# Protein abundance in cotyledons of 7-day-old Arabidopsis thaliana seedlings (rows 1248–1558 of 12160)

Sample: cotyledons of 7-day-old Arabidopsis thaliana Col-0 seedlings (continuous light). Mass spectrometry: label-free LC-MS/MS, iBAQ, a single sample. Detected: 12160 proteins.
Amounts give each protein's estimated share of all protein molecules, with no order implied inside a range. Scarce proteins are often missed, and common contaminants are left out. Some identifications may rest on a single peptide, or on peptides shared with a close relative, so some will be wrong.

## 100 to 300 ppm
ACCT2 (Acetyl-CoA acetyltransferase 2) [Q8S4Y1]; ACX4 (Acyl-coenzyme A oxidase 4, peroxisomal) [Q96329]; AKHSDH1 (Bifunctional aspartokinase/homoserine dehydrogenase 1, chloroplastic) [Q9SA18]; ALDH12A1 (Delta-1-pyrroline-5-carboxylate dehydrogenase 12A1, mitochondrial) [Q8VZC3]; AMI1 (Amidase 1) [Q9FR37]; APP2 (Aminopeptidase P2) [Q8RY11]; AT1G03230; At1g06690 (Uncharacterized oxidoreductase At1g06690, chloroplastic) [Q94A68]; At1g14940 (Bet v I/Major latex protein domain-containing protein) [AT1G14940]; At1g16350 (Inosine-5'-monophosphate dehydrogenase 2) [Q9SA34]; At1g18060 (Uncharacterized protein) [AT1G18060]; At1g20050 (Probable 3-beta-hydroxysteroid-Delta(8),Delta(7)-isomerase) [O48962]; At1g33040 (Nascent polypeptide-associated complex subunit alpha-like protein 5) [Q8LGC6]; At1g50450 (Saccharopine dehydrogenase NADP binding domain-containing protein) [AT1G50450]; At1g52360 (Coatomer subunit beta'-2) [Q9C827]; At1g58270 (Expressed protein) [AT1G58270]; At1g60000 (AT1G60000 protein) [AT1G60000]; At1g72640 (At1g72640) [AT1G72640]; At1g74260 (Probable phosphoribosylformylglycinamidine synthase, chloroplastic/mitochondrial) [Q9M8D3]; At2g25830 (Probable transcriptional regulatory protein At2g25830) [O82314].
At2g30620 (Histone H1.2) [P26569]; At2g30695 (peptidylprolyl isomerase) [AT2G30695]; At2g32520 (Alpha/beta-Hydrolases superfamily protein) [AT2G32520]; At2g34700 (Pollen Ole e 1 allergen and extensin family protein) [AT2G34700]; At2g40290 (Eukaryotic translation initiation factor 2 subunit alpha homolog) [Q9SIZ2]; At2g44210 (At2g44210/F4I1.2) [AT2G44210]; At3g02200 (Eukaryotic translation initiation factor 3 subunit M) [AT3G02200]; At3g12800 (Peroxisomal 2,4-dienoyl-CoA reductase [(3E)-enoyl-CoA-producing]) [Q9LTV6]; At3g17940 (Aldose 1-epimerase) [AT3G17940]; At3g43540 (Initiation factor 4F subunit (DUF1350)) [AT3G43540]; AT3G53990; At4g22485 (Bifunctional inhibitor/lipid-transfer protein/seed storage 2S albumin superfamily protein) [AT4G22485]; AT4G39960; At5g12110 (Elongation factor 1-beta 1) [Q84WM9]; At5g13450 (ATP synthase subunit O, mitochondrial) [Q96251]; At5g14590 (Isocitrate dehydrogenase [NADP], chloroplastic/mitochondrial) [Q8LPJ5]; AT5G16660; At5g20060 (Alpha/beta-Hydrolases superfamily protein) [AT5G20060]; At5g20950 (Beta-D-glucan exohydrolase-like protein) [AT5G20950]; At5g23920 (DUF7733 domain-containing protein) [AT5G23920].
AT5G26260; At5g38520 (AB hydrolase-1 domain-containing protein) [AT5G38520]; AT5G42070; At5g48220 (indole-3-glycerol-phosphate synthase) [AT5G48220]; At5g48790 (LOW PSII ACCUMULATION protein (DUF1995)) [AT5G48790]; At5g52970 (Thylakoid lumenal 15.0 kDa protein 2, chloroplastic) [Q9LVV5]; At5g53850 (Probable bifunctional methylthioribulose-1-phosphate dehydratase/enolase-phosphatase E1) [Q9FN41]; AT5G56350; At5g63680 (Pyruvate kinase) [AT5G63680]; At5g66720 (Probable protein phosphatase 2C 80) [Q9LVQ8]; ATOZI1 [AT4G00860]; CCT1 (T-complex protein 1 subunit alpha) [P28769]; CCT6B (T-complex protein 1 subunit zeta 2) [Q8L7N0]; CEQORH (Chloroplast envelope quinone oxidoreductase homolog) [Q9SV68]; CPFTSY (Cell division protein FtsY homolog, chloroplastic) [O80842]; CUT1 (3-ketoacyl-CoA synthase 6) [Q9XF43]; CYP28 (Peptidyl-prolyl cis-trans isomerase CYP28, chloroplastic) [O65220]; CYP73A5 (Trans-cinnamate 4-monooxygenase) [P92994]; CYTC-1 (Cytochrome c-1) [O23138]; DEGP8 (Protease Do-like 8, chloroplastic) [Q9LU10].
DHS1 (Phospho-2-dehydro-3-deoxyheptonate aldolase 1, chloroplastic) [P29976]; DIR20 (Dirigent protein 20) [Q9C891]; DJ1B (Protein DJ-1 homolog B) [Q9MAH3]; EIF6-2 (Eukaryotic translation initiation factor 6-2) [Q9M060]; EMB3004 (Bifunctional 3-dehydroquinate dehydratase/shikimate dehydrogenase, chloroplastic) [Q9SQT8]; FAP1 (Fatty-acid-binding protein 1) [Q9M1X2]; FER1 (Ferritin-1, chloroplastic) [Q39101]; FTSH8 (ATP-dependent zinc metalloprotease FTSH 8, chloroplastic) [Q8W585]; FUM2 (Fumarate hydratase 2) [Q9FI53]; GGAT2 (Glutamate--glyoxylate aminotransferase 2) [Q9S7E9]; GGH2 (Gamma-glutamyl hydrolase 2) [O65355]; GGPPS1 (Heterodimeric geranylgeranyl pyrophosphate synthase large subunit 1, chloroplastic) [P34802]; GLP4 (Germin-like protein subfamily 2 member 1) [P94014]; GRF7 (14-3-3-like protein GF14 nu) [Q96300]; GRXC5 (Glutaredoxin-C5, chloroplastic) [Q8GWS0]; GSTU13 (Glutathione S-transferase U13) [Q9FUS6]; GSTU27 (Glutathione S-transferase U27) [Q9LZG7]; HACL (2-hydroxyacyl-CoA lyase) [Q9LF46]; HSK (Homoserine kinase) [Q8L7R2]; HSP17.4A (17.4 kDa class I heat shock protein) [P19036].
JAL22 (Jacalin-related lectin 22) [O80950]; MRSA2 (Peptide methionine sulfoxide reductase A2) [Q9LY15]; ndhS (NAD(P)H-quinone oxidoreductase subunit S, chloroplastic) [Q9T0A4]; NSP2 (Thiohydroximate-O-sulfate sulfur/sulfate-lyase (nitrile-forming) NSP2) [O49326]; OASC (Cysteine synthase, mitochondrial) [Q43725]; OBAP1A (Oil body-associated protein 1A) [Q9ZVY7]; OEP163 (Outer envelope pore protein 16-3, chloroplastic/mitochondrial) [O48528]; OHP2 (Light-harvesting complex-like protein OHP2, chloroplastic) [Q9FEC1]; OST48 (Dolichyl-diphosphooligosaccharide--protein glycosyltransferase 48 kDa subunit) [Q944K2]; PAI1 (N-(5'-phosphoribosyl)anthranilate isomerase 1, chloroplastic) [Q42440]; PDC2 (Pyruvate decarboxylase 2) [Q9FFT4]; PDIL1-2 (Protein disulfide isomerase-like 1-2) [Q9SRG3]; PFP-ALPHA1 (Pyrophosphate--fructose 6-phosphate 1-phosphotransferase subunit alpha 1) [Q9SYP2]; PHOS34 (Universal stress protein PHOS34) [Q8L4N1]; PIN1 (Peptidyl-prolyl cis-trans isomerase Pin1) [Q9SL42]; PIP1-1 (Aquaporin PIP1-1) [P61837]; PPH1 (Protein phosphatase 2C 57) [P49599]; PYL1 (Abscisic acid receptor PYL1) [Q8VZS8]; PYR4 (Dihydroorotase, mitochondrial) [O04904]; RABA2C (Ras-related protein RABA2c) [Q96283].
RBG2 (Glycine-rich RNA-binding protein 2, mitochondrial) [Q9SVM8]; RBG5 (Glycine-rich RNA-binding protein 5, mitochondrial) [Q9C909]; RPL13D (Large ribosomal subunit protein eL13x) [Q9FF90]; RPL18B (Large ribosomal subunit protein eL18y) [P42791]; RPL35AC (Large ribosomal subunit protein eL33y) [Q9C912]; RPL5B (Large ribosomal subunit protein uL18y) [P49227]; RPL7C (Large ribosomal subunit protein uL30x) [P60039]; RPN2 (Dolichyl-diphosphooligosaccharide--protein glycosyltransferase subunit 2) [Q93Z16]; RPT2A (26S proteasome regulatory subunit 4 homolog A) [Q9SZD4]; SAMC1 (S-adenosylmethionine carrier 1, chloroplastic/mitochondrial) [Q94AG6]; SBT1.8 (Subtilisin-like protease SBT1.8) [Q9ZUF6]; SDH5 (Succinate dehydrogenase subunit 5, mitochondrial) [Q9SX77]; SGT1B (Protein SGT1 homolog B) [Q9SUT5]; SKL1 (Probable inactive shikimate kinase like 1, chloroplastic) [Q9LW20]; SPP (Stromal processing peptidase, chloroplastic) [Q9FIH8]; TATA (Sec-independent protein translocase protein TATA, chloroplastic) [Q9LKU2]; TGD5 (Protein TRIGALACTOSYLDIACYLGLYCEROL 5, chloroplastic) [Q8VY77]; TIF3E1 (Eukaryotic translation initiation factor 3 subunit E) [Q9C5Z3]; TIF3H1 (Eukaryotic translation initiation factor 3 subunit H) [Q9C5Z2]; UGE1 (Bifunctional UDP-glucose 4-epimerase and UDP-xylose 4-epimerase 1) [Q42605].
UGT74B1 (UDP-glycosyltransferase 74B1) [O48676]; UGT74D1 (UDP-glycosyltransferase 74D1) [Q9SKC5]; UXS3 (UDP-glucuronic acid decarboxylase 3) [Q9FIE8]; VHA-G1 (V-type proton ATPase subunit G1) [O82628]; VPS29 (Vacuolar protein sorting-associated protein 29) [Q9STT2]; YCF54 (Protein YCF54, chloroplastic) [Q9LVM3].

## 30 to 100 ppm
ABC1K1 (Protein ACTIVITY OF BC1 COMPLEX KINASE 1, chloroplastic) [Q8RWG1]; ACD32.1 [AT1G06460]; ACLA-1 (ATP-citrate synthase alpha chain protein 1) [Q9SGY2]; AKHSDH2 (Bifunctional aspartokinase/homoserine dehydrogenase 2, chloroplastic) [O81852]; APR2 (5'-adenylylsulfate reductase 2, chloroplastic) [P92981]; ARD3 (Acireductone dioxygenase 3) [Q8W108]; At1g07440 (Tropinone reductase homolog At1g07440) [P0DKI3]; At1g11930 (Pyridoxal phosphate homeostasis protein) [AT1G11930]; At1g12230 (transaldolase) [AT1G12230].
At1g12800 (Uncharacterized protein At1g12800) [AT1G12800]; At1g19130 (RmlC-like jelly roll fold protein) [AT1G19130]; At1g21065 (Uncharacterized protein At1g21065) [AT1G21065]; At1g21350 (At1g21350) [AT1G21350]; At1g29470 (Probable methyltransferase PMT24) [Q6NPR7]; At1g35420 (Carboxymethylenebutenolidase homolog) [AT1G35420]; At1g52670 ((thale cress) hypothetical protein) [AT1G52670]; At1g54500 (At1g54500/F20D21_31) [AT1G54500]; At1g57770 (FAD/NAD(P)-binding oxidoreductase family protein) [AT1G57770].
At1g62780 (Dimethylallyl, adenosine tRNA methylthiotransferase) [AT1G62780]; At1g66130 (NAD(P)-binding Rossmann-fold superfamily protein) [AT1G66130]; At1g72550 (Phenylalanine--tRNA ligase beta subunit, cytoplasmic) [Q9SGE9]; At1g75300 (At1g75300) [AT1G75300]; At1g78820 (EP1-like glycoprotein 1) [Q9ZVA1]; At1g80030 (AT1G80030 protein) [AT1G80030]; At2g04520 (Eukaryotic translation initiation factor 4C) [AT2G04520]; At2g27730 (Uncharacterized protein At2g27730, mitochondrial) [Q9ZUX4]; At2g31390 (Probable fructokinase-1) [Q9SID0].
At2g36835 ((thale cress) hypothetical protein) [AT2G36835]; At2g43945 (Cysteine sulfinate desulfinase/cysteine desulfurase and related enzymes) [AT2G43945]; At2g45990 (Ribosomal RNA small subunit methyltransferase G) [AT2G45990]; At3g01520 (Universal stress protein A-like protein) [Q8LGG8]; At3g03100 (Probable NADH dehydrogenase [ubiquinone] 1 alpha subcomplex subunit 12) [Q9M9M9]; At3g11400 (Eukaryotic translation initiation factor 3 subunit like protein) [AT3G11400]; At3g16850 (Pectin lyase-like superfamily protein) [AT3G16850]; At3g22845 (Transmembrane emp24 domain-containing protein p24beta3) [Q9LIL4]; AT3G47800.
AT3G52230; At4g12830 (AT4g12830/T20K18_180) [AT4G12830]; At4g13780 (Methionine--tRNA ligase, cytoplasmic) [Q9SVN5]; At4g16380 (Heavy metal transport/detoxification superfamily protein) [AT4G16380]; AT4G17100; At4g18440 (Adenylosuccinate lyase) [AT4G18440]; At4g21580 (Enoyl reductase (ER) domain-containing protein) [AT4G21580]; At4g24350 (Phosphorylase superfamily protein) [AT4G24350]; At4g30220 (Probable small nuclear ribonucleoprotein F) [Q9SUM2].
At4g32590 (2Fe-2S ferredoxin-type domain-containing protein) [AT4G32590]; At4g38225 (Glycerol kinase) [AT4G38225]; At5g04420 (Acyl-CoA-binding domain-containing protein) [AT5G04420]; AT5G08060; At5g11420 (BIIDXI-like protein At5g11420) [Q9LYE7]; At5g12950 (Proline-tRNA ligase (DUF1680)) [AT5G12950]; At5g16010 (3-oxo-5-alpha-steroid 4-dehydrogenase family protein) [AT5G16010]; AT5G25757; At5g36230 (ARM repeat superfamily protein) [AT5G36230].
AT5G41970; At5g44320 (Eukaryotic translation initiation factor 3 subunit D) [AT5G44320]; At5g51010 (Rubredoxin-like superfamily protein) [AT5G51010]; At5g53140 (Probable protein phosphatase 2C 76) [Q94AT1]; At5g58490 (NAD-dependent epimerase/dehydratase domain-containing protein) [AT5G58490]; At5g62140 (Uncharacterized protein At5g62140) [AT5G62140]; AT5G62720; BCA5 (Beta carbonic anhydrase 5, chloroplastic) [Q94CE3]; BETAB-AD (Beta-adaptin-like protein B) [Q9SUS3].
BFRUCT4 (Acid beta-fructofuranosidase 4, vacuolar) [Q39041]; CCD4 (Probable carotenoid cleavage dioxygenase 4, chloroplastic) [O49675]; CHI3 (Probable chalcone--flavanone isomerase 3) [Q8VZW3]; CHLG (Chlorophyll synthase, chloroplastic) [Q38833]; CIB22 (NADH dehydrogenase [ubiquinone] 1 beta subcomplex subunit 9) [Q945M1]; CJD1 (Protein CHLOROPLAST J-LIKE DOMAIN 1, chloroplastic) [Q93WG3]; CLB (Calcium-dependent lipid-binding protein) [Q9LEX1]; CLPP3 (ATP-dependent Clp protease proteolytic subunit 3, chloroplastic) [Q9SXJ6]; CLPT1 (ATP-dependent Clp protease ATP-binding subunit CLPT1, chloroplastic) [Q93WL3].
CML27 (Probable calcium-binding protein CML27) [Q9LE22]; CPN10-1 (10 kDa chaperonin 1, chloroplastic) [Q9M1C2]; CRR6 (Protein CHLORORESPIRATORY REDUCTION 6, chloroplastic) [O82258]; CSP2 (Cold shock protein 2) [Q41188]; CYC1-1 (Cytochrome c1 1, heme protein, mitochondrial) [Q9LK29]; CYP71B7 (Cytochrome P450 71B7) [Q96514]; CYP83A1 (Cytochrome P450 83A1) [P48421]; CYP97A3 (Protein LUTEIN DEFICIENT 5, chloroplastic) [Q93VK5]; CYS1 (Cysteine proteinase inhibitor 1) [Q945Q1].
CYS6 (Cysteine proteinase inhibitor 6) [Q8H0X6]; CYSD2 (Bifunctional L-3-cyanoalanine synthase/cysteine synthase D2) [Q9SXS7]; DAAT (D-amino-acid transaminase, chloroplastic) [Q8L493]; DPE1 (4-alpha-glucanotransferase DPE1, chloroplastic/amyloplastic) [Q9LV91]; DRG1 (Developmentally-regulated G-protein 1) [Q9LQK0]; DXS (1-deoxy-D-xylulose-5-phosphate synthase, chloroplastic) [Q38854]; EDD1 (Glycine--tRNA ligase, chloroplastic/mitochondrial 2) [Q8L785]; EGY2 (Probable zinc metalloprotease EGY2, chloroplastic) [Q9FFK3]; EIF4A3 (Eukaryotic initiation factor 4A-III homolog) [Q94A52].
EMB2247 (Valine--tRNA ligase, chloroplastic/mitochondrial 2) [F4KE63]; ERD14 (Dehydrin ERD14) [P42763]; FKFBP (6-phosphofructo-2-kinase/fructose-2,6-bisphosphatase) [Q9MB58]; GDPDL1 (Glycerophosphodiester phosphodiesterase GDPDL1) [Q7Y208]; GET3B (ATPase GET3B) [A1L4Y1]; GGR (Heterodimeric geranylgeranyl pyrophosphate synthase small subunit, chloroplastic) [Q39108]; GNAT7 (GCN5-related N-acetyltransferase 7, chloroplastic) [Q94AC8]; GPAT4 (Glycerol-3-phosphate 2-O-acyltransferase 4) [Q9LMM0]; GRF9 (14-3-3-like protein GF14 mu) [Q96299].
HCF173 (Protein HIGH CHLOROPHYLL FLUORESCENCE PHENOTYPE 173, chloroplastic) [Q8W4D6]; HDT3 (Histone deacetylase HDT3) [Q9LZR5]; HISN4 (Imidazole glycerol phosphate synthase hisHF, chloroplastic) [Q9SZ30]; HOP2 (Hsp70-Hsp90 organizing protein 2) [Q5XEP2]; HST (Shikimate O-hydroxycinnamoyltransferase) [Q9FI78]; IMDH2 (3-isopropylmalate dehydrogenase 2, chloroplastic) [P93832]; IMDH3 (3-isopropylmalate dehydrogenase 3, chloroplastic) [Q9SA14]; ISPE (4-diphosphocytidyl-2-C-methyl-D-erythritol kinase, chloroplastic) [O81014]; LACS9 (Long chain acyl-CoA synthetase 9, chloroplastic) [Q9CAP8].
LGALDH (L-galactose dehydrogenase) [O81884]; LOG8 (Cytokinin riboside 5'-monophosphate phosphoribohydrolase LOG8) [Q84MC2]; LSF1 (Phosphoglucan phosphatase LSF1, chloroplastic) [F4J117]; LTPG31 (Non-specific lipid transfer protein GPI-anchored 31) [Q8VYI9]; MAP1D (Methionine aminopeptidase 1D, chloroplastic/mitochondrial) [Q9FV50]; MDAR4 (Monodehydroascorbate reductase 4, peroxisomal) [Q9LK94]; MORF9 (Multiple organellar RNA editing factor 9, chloroplastic) [Q9LPZ1]; MPC4 (Mitochondrial pyruvate carrier 4) [O49636]; MUR1 (GDP-mannose 4,6 dehydratase 2) [P93031].
MVD1 (Diphosphomevalonate decarboxylase MVD1, peroxisomal) [O23722]; NAA15 (N-terminal acetyltransferase A complex auxiliary subunit NAA15) [Q8VZM1]; NAD-ME2 (NAD-dependent malic enzyme 2, mitochondrial) [Q8L7K9]; NAD7 (NADH dehydrogenase [ubiquinone] iron-sulfur protein 2) [P93306]; NAD9 (NADH dehydrogenase [ubiquinone] iron-sulfur protein 3) [Q95748]; ndhN (NAD(P)H-quinone oxidoreductase subunit N, chloroplastic) [Q9LVM2]; NHL3 (NDR1/HIN1-like protein 3) [Q9FNH6]; NIFS1 (Cysteine desulfurase, mitochondrial) [O49543]; NLP3 (Omega-amidase, chloroplastic) [Q8RUF8].
NRP1 (NAP1-related protein 1) [Q9CA59]; OVA5 (Lysine--tRNA ligase, chloroplastic/mitochondrial) [Q9LJE2]; P5CSB (Delta-1-pyrroline-5-carboxylate synthase B) [P54888]; PAP2 (Probable plastid-lipid-associated protein 2, chloroplastic) [O49629]; PAT1 (Anthranilate phosphoribosyltransferase, chloroplastic) [Q02166]; PBB1 (Proteasome subunit beta type-7-A) [O23710]; PBD1 (Proteasome subunit beta type-2-A) [O23714]; PER31 (Peroxidase 31) [Q9LHA7]; PFP-BETA2 (Pyrophosphate--fructose 6-phosphate 1-phosphotransferase subunit beta 2) [F4JGR5].
PGDH3 (D-3-phosphoglycerate dehydrogenase 3, chloroplastic) [Q9LT69]; PHT2-1 (Inorganic phosphate transporter 2-1, chloroplastic) [Q38954]; PMD2 (Peroxisomal and mitochondrial division factor 2) [Q9SHJ6]; PPC3-1.2 (Probable protein phosphatase 2C 20) [Q9SIU8]; PPT1 (Phosphoenolpyruvate/phosphate translocator 1, chloroplastic) [Q8RXN3]; PRFB1 (Peptide chain release factor PrfB1, chloroplastic) [Q9LVY0]; PURA1 (Transcription factor Pur-alpha 1) [Q9SKZ1]; PYR1 (Abscisic acid receptor PYR1) [O49686]; RFNR1 (Ferredoxin--NADP reductase, root isozyme 1, chloroplastic) [Q9M0V6].
RH11 (DEAD-box ATP-dependent RNA helicase 11) [Q8LA13]; RHM1 (Trifunctional UDP-glucose 4,6-dehydratase/UDP-4-keto-6-deoxy-D-glucose 3,5-epimerase/UDP-4-keto-L-rhamnose-reductase RHM1) [Q9SYM5]; RHM2 (Trifunctional UDP-glucose 4,6-dehydratase/UDP-4-keto-6-deoxy-D-glucose 3,5-epimerase/UDP-4-keto-L-rhamnose-reductase RHM2) [Q9LPG6]; RPL19A (Large ribosomal subunit protein eL19x) [Q9SRX2]; RPL19B (Large ribosomal subunit protein eL19z) [Q9LUQ6]; RPL19C (Large ribosomal subunit protein eL19y) [P49693]; RPL37C (Large ribosomal subunit protein eL37x) [Q8LEM8]; RPN8A (26S proteasome non-ATPase regulatory subunit 7 homolog A) [O24412]; RPP1B (Large ribosomal subunit protein P1z) [O23095].
RPS15D (Small ribosomal subunit protein uS19x) [Q9FY64]; RPS25E (Small ribosomal subunit protein eS25w) [Q9T029]; RPS29A (Small ribosomal subunit protein uS14z/uS14y/uS14x) [Q680P8]; RPT4A (26S proteasome regulatory subunit 10B homolog A) [Q9SEI3]; RPT5A (26S proteasome regulatory subunit 6A homolog A) [Q9SEI2]; SBE2.1 (1,4-alpha-glucan-branching enzyme 2-1, chloroplastic/amyloplastic) [O23647]; SCPL34 (Serine carboxypeptidase-like 34) [Q0WPR4]; SDRA (Short-chain dehydrogenase/reductase SDRA) [Q9S9W2]; SEC13A (Protein transport protein SEC13 homolog A) [Q9SRI1].
SFR2 (Galactolipid galactosyltransferase SFR2, chloroplastic) [Q93Y07]; SOT16 (Cytosolic sulfotransferase 16) [Q9C9D0]; SPS1 (Sucrose-phosphate synthase 1) [Q94BT0]; SR34 (Serine/arginine-rich-splicing factor SR34) [O22315]; STN7 (Serine/threonine-protein kinase STN7, chloroplastic) [Q9S713]; STN8 (Serine/threonine-protein kinase STN8, chloroplastic) [Q9LZV4]; SUMO1 (Small ubiquitin-related modifier 1) [P55852]; SUR1 (S-alkyl-thiohydroximate lyase SUR1) [Q9SIV0]; TGD2 (Protein TRIGALACTOSYLDIACYLGLYCEROL 2, chloroplastic) [Q9LTR2].
TPS7 (Probable alpha,alpha-trehalose-phosphate synthase [UDP-forming] 7) [Q9LMI0]; TSB1 (Tryptophan synthase beta chain 1, chloroplastic) [P14671]; TUBB9 (Tubulin beta-9 chain) [P29517]; UBC2 (Ubiquitin-conjugating enzyme E2 2) [P42745]; UBC36 (Ubiquitin-conjugating enzyme E2 36) [Q9FZ48]; UBP1C (Oligouridylate-binding protein 1C) [Q9LJH8]; UGT74F2 (UDP-glycosyltransferase 74F2) [O22822]; VAMP711 (Vesicle-associated membrane protein 711) [O49377]; VHA-D (V-type proton ATPase subunit D) [Q9XGM1].
VIPP1 (Membrane-associated protein VIPP1, chloroplastic) [O80796]; VLN2 (Villin-2) [O81644]; VTE1 (Tocopherol cyclase, chloroplastic) [Q94FY7]; WHY3 (Single-stranded DNA-binding protein WHY3, chloroplastic) [Q66GR6]; ycf3 (Photosystem I assembly protein Ycf3) [P61843].